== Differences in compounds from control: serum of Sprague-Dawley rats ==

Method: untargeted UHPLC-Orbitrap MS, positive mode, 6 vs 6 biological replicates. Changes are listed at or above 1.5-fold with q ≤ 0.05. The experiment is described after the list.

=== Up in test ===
- Ophthalmic acid — 2.1×, 6/6 agree
- Pro-Gln — 1.7×, 6/6 agree
- PE 18:2_18:2 — 1.6×, 6/6 agree
- PC 16:0_18:1 — 1.5×, 6/6 agree
- SM 18:1;O2/18:1 — 1.5×, 6/6 agree

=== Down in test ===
- Ergothioneine — 3.8×, 6/6 agree
- CAR 18:2 — 2.4×, 6/6 agree
- LPC 17:0 — 2.1×, 6/6 agree
- CAR 10:1 — 1.9×, 6/6 agree
- LPC 20:0 — 1.7×, 6/6 agree
- LPC 20:1 — 1.7×, 6/6 agree
- LPI 20:4 — 1.6×, 6/6 agree
- Tyr-Ser — 1.5×, 6/6 agree

The two groups: high-fat diet vs normal chow diet. Sprague-Dawley rats were fed a high-fat diet to model metabolic-associated fatty liver disease, or standard chow. Serum was compared by untargeted hydrophilic interaction LC-MS in positive ionisation mode.

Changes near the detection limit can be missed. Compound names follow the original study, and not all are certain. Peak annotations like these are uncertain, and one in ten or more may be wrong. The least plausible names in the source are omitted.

Ergothioneine shows the largest drop. It is obtained only from the diet, so the drop likely reflects the chow's plant ingredients. Several lysophospholipids and the acylcarnitines CAR 18:2 and CAR 10:1 are lower on the high-fat diet, while PC 16:0_18:1, PE 18:2_18:2, a sphingomyelin and ophthalmic acid are higher.